# Rumen fluid metabolites of lactating Holstein cows compared with growing heifers in spring

Rumen fluid from lactating Holstein cows of about 41 months was compared with that of growing heifers of about 7 months. Both groups were sampled on the same farm in April, outside the hot season, and profiled by untargeted reverse-phase LC-MS in positive ion mode. The rumen microbial community and its fermentation change as cattle mature, and lactating cows eat far more feed than young heifers.

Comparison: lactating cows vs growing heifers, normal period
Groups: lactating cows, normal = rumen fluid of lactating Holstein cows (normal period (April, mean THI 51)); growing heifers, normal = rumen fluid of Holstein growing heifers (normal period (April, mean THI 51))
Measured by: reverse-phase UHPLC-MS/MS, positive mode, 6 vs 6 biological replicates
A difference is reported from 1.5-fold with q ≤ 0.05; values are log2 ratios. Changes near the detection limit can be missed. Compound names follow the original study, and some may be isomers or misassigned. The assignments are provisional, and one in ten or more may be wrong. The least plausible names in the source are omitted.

Of 34 compounds tested, 18 were higher and 2 lower in “lactating cows, normal” than in “growing heifers, normal”.

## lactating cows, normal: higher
Metabolite	Log2 ratio
3-Methylindole	+3.3
Riboflavin	+3.1
Guanine	+3.1
Equol	+3.0
Deoxyadenosine	+3.0
Pipecolic acid	+3.0
Thiamine	+2.5
Adenine	+2.2
Maltose	+1.9
MG 18:1	+1.8
Betaine	+1.4
CMP	+1.3
Nicotinic acid	+1.3
Indolelactic acid	+1.3
Val-Pro	+1.3
Pantothenic acid	+1.2
Leu-Pro	+1.0
Hypoxanthine	+1.0

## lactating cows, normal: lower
Metabolite	Log2 ratio
CAR 18:0	-2.0
Sphingosine	-0.7

The metabolites that rise in lactating cows are largely microbial products. They include the tryptophan-derived 3-methylindole and indolelactic acid, equol formed from plant isoflavones, purine bases and nucleosides, and the B vitamins riboflavin, thiamine, nicotinic acid and pantothenic acid. The contrast reflects growth stage together with likely differences in feed intake and ration, not age alone.